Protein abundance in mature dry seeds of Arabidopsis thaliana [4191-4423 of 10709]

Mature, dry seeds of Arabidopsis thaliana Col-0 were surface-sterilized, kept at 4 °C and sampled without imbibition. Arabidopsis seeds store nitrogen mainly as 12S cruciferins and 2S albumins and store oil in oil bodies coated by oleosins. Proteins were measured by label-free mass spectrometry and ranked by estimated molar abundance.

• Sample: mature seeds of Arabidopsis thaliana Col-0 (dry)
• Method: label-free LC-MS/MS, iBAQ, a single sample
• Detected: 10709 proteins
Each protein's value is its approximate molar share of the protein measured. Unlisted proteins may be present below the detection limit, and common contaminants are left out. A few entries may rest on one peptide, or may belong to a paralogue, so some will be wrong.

rank	gene	accession	description	abundance (ppm)
4191	EXL5	Q9SII5	Protein EXORDIUM-like 5	7.7
4192	IWS1	F4ICK8	Protein IWS1 homolog 1	7.7
4193	CSP1	O65639	Cold shock protein 1	7.7
4194	At3g62140	AT3G62140	FAM192A/Fyv6 N-terminal domain-containing protein	7.7
4195	CUV	F4K2E9	Pre-mRNA-splicing factor ATP-dependent RNA helicase DEAH7	7.7
4196	At1g25530	Q9C6M2	Lysine histidine transporter-like 6	7.7
4197	XTH32	Q9SJL9	Probable xyloglucan endotransglucosylase/hydrolase protein 32	7.7
4198	RABA5C	P28187	Ras-related protein RABA5c	7.7
4199	At3g53650	Q9LFF6	Histone H2B.8	7.7
4200	At4g16230	O23470	GDSL esterase/lipase At4g16230	7.7
4201	At4g18465	F4JRJ6	Probable pre-mRNA-splicing factor ATP-dependent RNA helicase DEAH9	7.7
4202	At3g18760	AT3G18760	Translation elongation factor EF1B/ribosomal protein S6 family protein	7.7
4203	NUDT12	Q93ZY7	Nudix hydrolase 12, mitochondrial	7.7
4204	At2g37690	AT2G37690	phosphoribosylaminoimidazole carboxylase	7.7
4205	PIP2-3	P30302	Aquaporin PIP2-3	7.7
4206	STY8	O22558	Serine/threonine-protein kinase STY8	7.7
4207	GLP10	Q9M263	Germin-like protein subfamily 2 member 4	7.7
4208	At5g55860	Q9LVQ4	WEB family protein At5g55860	7.7
4209	RFS4	Q9SYJ4	Probable galactinol--sucrose galactosyltransferase 4	7.7
4210	At5g18800	Q8LGE7	NADH dehydrogenase [ubiquinone] 1 alpha subcomplex subunit 8-B	7.7
4211	VTI12	Q9SEL5	Vesicle transport v-SNARE 12	7.7
4212	IMPA3	O04294	Importin subunit alpha-3	7.7
4213	AT5G55210	AT5G55210		7.7
4214	OEP64	Q9LVH5	Outer envelope protein 64, chloroplastic	7.7
4215	At5g49215	AT5G49215	Pectin lyase-like superfamily protein	7.6
4216	At2g16860	AT2G16860	Pre-mRNA-splicing factor SYF2	7.6
4217	At5g48657	AT5G48657	Defense protein-like protein	7.6
4218	LPP3	Q8LFD1	Putative lipid phosphate phosphatase 3, chloroplastic	7.6
4219	AAP1	Q42400	Amino acid permease 1	7.6
4220	At1g77122	AT1G77122	At1g77122	7.6
4221	At4g13550	AT4G13550	Uncharacterized protein At4g13550	7.6
4222	GBSS1	Q9MAQ0	Granule-bound starch synthase 1, chloroplastic/amyloplastic	7.6
4223	CYP72A11	Q9LUC9	Cytochrome P450 72A11	7.6
4224	At2g30880	AT2G30880	Uncharacterized protein At2g30880	7.6
4225	NSRA	A1A6K6	Nuclear speckle RNA-binding protein A	7.6
4226	RPS9M	Q8L6Z4	Small ribosomal subunit protein uS9m	7.6
4227	At5g42765	AT5G42765	Uncharacterized protein	7.6
4228	RPL36AA	O23290	Large ribosomal subunit protein eL42z/eL42y	7.6
4229	At3g55605	AT3G55605	At3g55605	7.6
4230	At5g55610	AT5G55610	Isopentenyl-diphosphate delta-isomerase	7.6
4231	RPL7A	Q9SAI5	Large ribosomal subunit protein uL30z	7.6
4232	HEMB1	Q9SFH9	Delta-aminolevulinic acid dehydratase 1, chloroplastic	7.6
4233	At5g57120	AT5G57120	Srp40 C-terminal domain-containing protein	7.6
4234	MCD1	Q8GWA7	Protein MULTIPLE CHLOROPLAST DIVISION SITE 1	7.6
4235	At3g25700	AT3G25700	Eukaryotic aspartyl protease family protein	7.5
4236	At5g38960	Q9FMA6	Putative germin-like protein subfamily 1 member 12	7.5
4237	FH	Q9ZR07	Frataxin, mitochondrial	7.5
4238	GPP2	Q8VZP1	(DL)-glycerol-3-phosphatase 2	7.5
4239	RGTA1	Q8VYB7	Geranylgeranyl transferase type-2 subunit alpha 1	7.5
4240	AT5G56020	AT5G56020		7.5
4241	HVA22K	Q6NLY8	HVA22-like protein k	7.5
4242	At1g03760	AT1G03760	Prefoldin chaperone subunit family protein	7.5
4243	At4g24330	AT4G24330	At4g24330	7.5
4244	rpoA	P56762	DNA-directed RNA polymerase subunit alpha	7.5
4245	CPSF160	Q9FGR0	Cleavage and polyadenylation specificity factor subunit 1	7.5
4246	P4H1	Q9ZW86	Prolyl 4-hydroxylase 1	7.5
4247	At1g51840	AT1G51840	Malectin-like domain-containing protein	7.5
4248	At3g19310	AT3G19310	MAP3K protein kinase-like protein	7.5
4249	THO6	Q8L4M1	THO complex subunit 6	7.5
4250	At1g15060	AT1G15060	Alpha/beta hydrolase family protein	7.5
4251	TRM112B	Q9C9R3	Multifunctional methyltransferase subunit TRM112 homolog B	7.5
4252	HISN6A	AT5G10330		7.5
4253	NRP2	Q8LC68	NAP1-related protein 2	7.5
4254	At4g22300	Q8GYK2	Probable carboxylesterase SOBER1-like	7.5
4255	At1g71780	AT1G71780	WD repeat protein	7.5
4256	At4g28025	AT4G28025	Uncharacterized protein At4g28025	7.5
4257	BOLA1	Q682I1	Protein BOLA1, chloroplastic	7.4
4258	GATA	Q9LI77	Glutamyl-tRNA(Gln) amidotransferase subunit A, chloroplastic/mitochondrial	7.4
4259	CTN	F4I2J8	Splicing factor Cactin	7.4
4260	At1g51990	AT1G51990	O-methyltransferase family protein	7.4
4261	At5g52410	AT5G52410	Oxidoreductase/transition metal ion-binding protein	7.4
4262	At1g64650	AT1G64650	Molybdate-anion transporter	7.4
4263	EBP2	Q9LUJ5	Probable rRNA-processing protein EBP2 homolog	7.4
4264	RPL24C	O22165	Probable ribosome biogenesis protein RLP24	7.4
4265	At1g20540	AT1G20540	Transducin/WD40 repeat-like superfamily protein	7.4
4266	XRN3	Q9FQ03	5'-3' exoribonuclease 3	7.4
4267	ARR18	Q9FGT7	Two-component response regulator ARR18	7.4
4268	UGT75C1	Q0WW21	UDP-glycosyltransferase 75C1	7.4
4269	At2g27930	AT2G27930	PLATZ transcription factor family protein	7.4
4270	FAD3	P48623	Acyl-lipid omega-3 desaturase (cytochrome b5), endoplasmic reticulum	7.4
4271	MSL1	Q8VZL4	Mechanosensitive ion channel protein 1, mitochondrial	7.4
4272	LRR1	Q9FPJ5	Leucine-rich repeat protein 1	7.4
4273	PEL1	Q9ZT87	Protein PELOTA 1	7.4
4274	At1g52320	AT1G52320	Kinesin-like protein	7.4
4275	At2g12400	AT2G12400	Uncharacterized protein At2g12400	7.4
4276	AGD7	O80925	ADP-ribosylation factor GTPase-activating protein AGD7	7.4
4277	At5g44730	AT5G44730	(thale cress) hypothetical protein	7.4
4278	CDC73	Q9LJ87	Protein CDC73 homolog	7.4
4279	DCAF1	Q9M086	DDB1- and CUL4-associated factor homolog 1	7.4
4280	PGR5	Q9SL05	Protein PROTON GRADIENT REGULATION 5, chloroplastic	7.4
4281	ECT1	Q3MK94	YTH domain-containing protein ECT1	7.4
4282	AT1G62085	AT1G62085		7.3
4283	PAH2	Q9FMN2	Phosphatidate phosphatase PAH2	7.3
4284	YAO	Q9M0V4	U3 snoRNP-associated protein-like YAO	7.3
4285	AIG2C	Q9MBH1	Protein AIG2 C	7.3
4286	WAVH2	Q0WQX9	Probable E3 ubiquitin-protein ligase WAVH2	7.3
4287	TIP41L	Q8VXY4	TIP41-like protein	7.3
4288	At3g07568	AT3G07568	(thale cress) hypothetical protein	7.3
4289	AT1G34220	AT1G34220		7.3
4290	TOM5	Q9SD80	Mitochondrial import receptor subunit TOM5 homolog	7.3
4291	SCL33	Q9SEU4	Serine/arginine-rich SC35-like splicing factor SCL33	7.3
4292	PEX11A	Q9FZF1	Peroxisomal membrane protein 11A	7.3
4293	At1g73180	AT1G73180	Eukaryotic translation initiation factor 2A	7.3
4294	At4g04320	AT4G04320	Malonyl-CoA decarboxylase family protein	7.3
4295	NRPB9A	Q6NLH0	DNA-directed RNA polymerases II, IV and V subunit 9A	7.3
4296	BCDH BETA1	Q9SAV3	2-oxoisovalerate dehydrogenase subunit beta 1, mitochondrial	7.3
4297	DLD	Q94AX4	D-lactate dehydrogenase [cytochrome], mitochondrial	7.3
4298	At2g47250	O22899	Probable pre-mRNA-splicing factor ATP-dependent RNA helicase DEAH3	7.3
4299	At3g48120	AT3G48120	Serine/arginine-rich splicing factor	7.3
4300	HMGCL	O81027	Hydroxymethylglutaryl-CoA lyase, mitochondrial	7.3
4301	SDR2b	Q9ZUH5	Short-chain dehydrogenase/reductase 2b	7.3
4302	At5g11580	AT5G11580	Regulator of chromosome condensation (RCC1) family protein	7.3
4303	At4g18970	Q93YW8	GDSL esterase/lipase At4g18970	7.3
4304	VLN5	Q9LVC6	Villin-5	7.2
4305	RBL15	Q8LB17	Rhomboid-like protein 15	7.2
4306	At3g02710	AT3G02710	ARM repeat superfamily protein	7.2
4307	SR	Q2PGG3	Serine racemase	7.2
4308	At2g42975	AT2G42975	(thale cress) hypothetical protein	7.2
4309	RFC2	Q9CAM7	Replication factor C subunit 2	7.2
4310	PSP	O82796	Phosphoserine phosphatase, chloroplastic	7.2
4311	IQD1	Q9SF32	Protein IQ-DOMAIN 1	7.2
4312	ESP1	AT1G73840		7.2
4313	ENAP1	Q8VZI9	Trihelix transcription factor ENAP1	7.2
4314	TGG3	Q3E8E5	Putative myrosinase 3	7.2
4315	SBE2.1	O23647	1,4-alpha-glucan-branching enzyme 2-1, chloroplastic/amyloplastic	7.2
4316	PUMP2	Q9ZWG1	Mitochondrial uncoupling protein 2	7.2
4317	At3g13950	AT3G13950	AT3G13950 protein	7.2
4318	REP	Q8LLD4	Rab escort protein 1	7.2
4319	AT1G61990	AT1G61990		7.2
4320	RBG4	Q9LIS2	Glycine-rich RNA-binding protein 4, mitochondrial	7.2
4321	MKK5	Q8RXG3	Mitogen-activated protein kinase kinase 5	7.2
4322	KU70	Q9FQ08	ATP-dependent DNA helicase 2 subunit KU70	7.2
4323	PMD1	Q9LXR8	Peroxisomal and mitochondrial division factor 1	7.2
4324	UGT75D1	O23406	UDP-glycosyltransferase 75D1	7.2
4325	At3g62920	AT3G62920	(thale cress) hypothetical protein	7.2
4326	At1g21090	AT1G21090	(thale cress) hypothetical protein	7.2
4327	OTU2	Q9LPT6	OVARIAN TUMOR DOMAIN-containing deubiquitinating enzyme 2	7.2
4328	PP7	Q9FN02	Serine/threonine-protein phosphatase 7	7.1
4329	AEE4	O80658	Probable acyl-activating enzyme 4	7.1
4330	At3g28700	AT3G28700	Protein arginine methyltransferase NDUFAF7	7.1
4331	At4g34215	Q8L9J9	Probable carbohydrate esterase At4g34215	7.1
4332	At5g16810	AT5G16810	Protein kinase domain-containing protein	7.1
4333	SARD4	Q9FLY0	Protein SAR DEFICIENT 4	7.1
4334	At5g64160	AT5G64160	(thale cress) hypothetical protein	7.1
4335	CLPD	P42762	Chaperone protein ClpD, chloroplastic	7.1
4336	At1g20970	AT1G20970	Calponin-like domain protein	7.1
4337	ERDJ2B	F4JIN3	DnaJ protein ERDJ2B	7.1
4338	At5g02740	AT5G02740	Uncharacterized protein At5g02740	7.1
4339	At3g03610	AT3G03610	(thale cress) hypothetical protein	7.1
4340	At1g79260	O64527	Peroxynitrite isomerase Rv2717c	7.1
4341	CBSCBSPB3	Q9LF97	CBS domain-containing protein CBSCBSPB3	7.1
4342	CTPA2	O23614	Carboxyl-terminal-processing peptidase 2, chloroplastic	7.1
4343	RAP74	Q9SU25	Transcription initiation factor IIF subunit alpha	7.1
4344	At5g23575	AT5G23575	Uncharacterized protein At5g23575	7.1
4345	MSI2	O22468	WD-40 repeat-containing protein MSI2	7.1
4346	At5g17060	AT5G17060	ADP-ribosylation factor	7.1
4347	AT1G42470	AT1G42470		7.1
4348	VPS37-1	Q9SCP9	Vacuolar protein-sorting-associated protein 37 homolog 1	7.1
4349	RECA	Q39199	DNA repair protein recA homolog 1, chloroplastic	7.1
4350	AT5G06260	AT5G06260		7.1
4351	RPS6	Q8VY91	Small ribosomal subunit protein bS6c	7.1
4352	IPS3	Q9LX12	Probable inositol 3-phosphate synthase isozyme 3	7
4353	At5g12240	AT5G12240	Uncharacterized protein	7
4354	AT5G17900	AT5G17900		7
4355	At1g23950	Q9LR97	UPF0725 protein At1g23950	7
4356	At4g04180	AT4G04180	P-loop containing nucleoside triphosphate hydrolases superfamily protein	7
4357	PCMP-E56	P0C7R0	Pentatricopeptide repeat-containing protein At1g32415, mitochondrial	7
4358	BZIP68	Q84LG2	bZIP transcription factor 68	7
4359	At4g09150	AT4G09150	T-complex protein 11	7
4360	RDM4	Q8GYP3	RNA-directed DNA methylation 4	7
4361	SEC15B	F4JHH5	Exocyst complex component SEC15B	7
4362	CID7	O64843	Polyadenylate-binding protein-interacting protein 7	7
4363	At5g07910	AT5G07910	Leucine-rich repeat (LRR) family protein	7
4364	TOM6	Q9XIA7	Mitochondrial import receptor subunit TOM6 homolog	7
4365	UGT88A1	Q9LK73	UDP-glycosyltransferase 88A1	7
4366	At5g52370	AT5G52370	28S ribosomal S34 protein	7
4367	GRXS14	Q84Y95	Monothiol glutaredoxin-S14, chloroplastic	7
4368	WRKY1	Q9SI37	WRKY transcription factor 1	7
4369	At4g20800	Q9SVG7	Berberine bridge enzyme-like 17	7
4370	PRMT11	Q9SU94	Protein arginine N-methyltransferase 1.1	7
4371	At5g14260	AT5G14260	Uncharacterized protein At5g14260	7
4372	At1g16740	AT1G16740	50S ribosomal protein L20	7
4373	SBT2.2	Q9SUN6	Subtilisin-like protease SBT2.2	7
4374	AT5G46890	AT5G46890		7
4375	At3g17155	Q2V3V1	Defensin-like protein 46	7
4376	MRG1	Q94C32	Protein MRG1	7
4377	CML17	Q9LQN4	Probable calcium-binding protein CML17	6.9
4378	At2g32600	AT2G32600	At2g32600/T26B15.16	6.9
4379	GEM	Q8S8F8	GLABRA2 expression modulator	6.9
4380	CPK31	Q9S9V0	Calcium-dependent protein kinase 31	6.9
4381	HEN2	Q9ZVW2	DExH-box ATP-dependent RNA helicase DExH10	6.9
4382	VPS11	Q9SJ40	Vacuolar protein-sorting-associated protein 11 homolog	6.9
4383	STP1	P23586	Sugar transport protein 1	6.9
4384	PHYE	P42498	Phytochrome E	6.9
4385	RABE1A	O24466	Ras-related protein RABE1a	6.9
4386	PER63	Q9FL16	Peroxidase 63	6.9
4387	PP16-2	Q9C8S6	16 kDa phloem protein 2	6.9
4388	At3g22980	AT3G22980	Elongation factor-like 1	6.9
4389	UBC3	P42746	Ubiquitin-conjugating enzyme E2 3	6.9
4390	SPT6	A8MS85	Transcription elongation factor SPT6 homolog	6.9
4391	At2g25720	AT2G25720	Uncharacterized protein	6.9
4392	At1g08160	Q8VZ13	Uncharacterized protein At1g08160	6.9
4393	At1g73240	AT1G73240	Nucleoporin protein Ndc1-Nup protein	6.9
4394	At3g45740	AT3G45740	Hydrolase family protein / HAD-superfamily protein	6.9
4395	At2g47780	O82246	REF/SRPP-like protein At2g47780	6.9
4396	ATRPAC42	AT1G60850		6.9
4397	IDH2	P93032	Isocitrate dehydrogenase [NAD] regulatory subunit 2, mitochondrial	6.9
4398	At1g71810	Q94BU1	Uncharacterized aarF domain-containing protein kinase At1g71810, chloroplastic	6.9
4399	RDM16	Q9C7E7	Protein RDM16	6.9
4400	HISN1A	Q9S762	ATP phosphoribosyltransferase 1, chloroplastic	6.9
4401	AT5G51410	AT5G51410		6.9
4402	RPL34A	Q42351	Large ribosomal subunit protein eL34z	6.9
4403	At4g22290	AT4G22290	(thale cress) hypothetical protein	6.9
4404	At5g11330	AT5G11330	FAD-binding domain-containing protein	6.8
4405	CPK11	Q39016	Calcium-dependent protein kinase 11	6.8
4406	AT3G59820	AT3G59820		6.8
4407	AT4G30996	AT4G30996		6.8
4408	SMU1	Q8W117	Suppressor of mec-8 and unc-52 protein homolog 1	6.8
4409	UGT72B1	Q9M156	UDP-glycosyltransferase 72B1	6.8
4410	CRRSP38	Q9LRJ9	Cysteine-rich repeat secretory protein 38	6.8
4411	At2g03140	AT2G03140	Alpha/beta-Hydrolases superfamily protein	6.8
4412	SAE1B-2	AT5G50680		6.8
4413	At5g42770	AT5G42770	(thale cress) hypothetical protein	6.8
4414	At3g55020	AT3G55020	Ypt/Rab-GAP domain of gyp1p superfamily protein	6.8
4415	RH7	Q39189	DEAD-box ATP-dependent RNA helicase 7	6.8
4416	AMPD	O80452	AMP deaminase	6.8
4417	At3g57790	AT3G57790	Pectin lyase-like superfamily protein	6.8
4418	ICDH	Q9SLK0	Peroxisomal isocitrate dehydrogenase [NADP]	6.8
4419	DGS1	Q8GUK1	Protein DGS1, mitochondrial	6.8
4420	AT1G29820	AT1G29820		6.8
4421	ELP4	Q9C778	Elongator complex protein 4	6.8
4422	CXE18	Q9LT10	Probable carboxylesterase 18	6.8
4423	GFA2	Q8GWW8	Chaperone protein dnaJ GFA2, mitochondrial	6.8